**Serum lipids before a liver cancer diagnosis versus matched controls in older male smokers**

This nested case-control study used fasting serum drawn at baseline in a large Finnish cancer-prevention trial of male smokers aged 50 to 69. Men who were diagnosed with liver cancer years later were compared with matched men who stayed free of the disease. Lipids were profiled by reversed-phase liquid chromatography with positive-ion electrospray mass spectrometry.

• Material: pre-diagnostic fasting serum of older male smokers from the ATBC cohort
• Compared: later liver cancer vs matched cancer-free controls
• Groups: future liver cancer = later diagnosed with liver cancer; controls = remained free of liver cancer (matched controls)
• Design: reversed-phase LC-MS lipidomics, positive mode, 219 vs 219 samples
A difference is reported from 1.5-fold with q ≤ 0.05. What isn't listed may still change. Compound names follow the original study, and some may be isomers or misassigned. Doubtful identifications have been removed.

Of 198 compounds tested, 1 was higher and none lower in “future liver cancer” than in “controls”.

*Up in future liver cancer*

| name | factor |
| --- | --- |
| TG 16:0_16:0_18:0 | 1.7x |

One lipid that stood out was a fully saturated triacylglycerol, TG 16:0_16:0_18:0, which was higher in men who later developed liver cancer. The samples predate diagnosis, so this is an association with future disease and does not show cause. Risk factors for liver cancer, such as heavy drinking or existing liver disease, can also raise serum triacylglycerols.